**DGDG**

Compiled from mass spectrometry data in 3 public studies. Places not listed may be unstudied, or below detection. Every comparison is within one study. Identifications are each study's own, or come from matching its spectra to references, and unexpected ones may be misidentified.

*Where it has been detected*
- root (Fragaria x ananassa) | 1 study
- cultured cells (Nostoc sp.) | 1 study
- callus (Rhododendron bailiense) | 1 study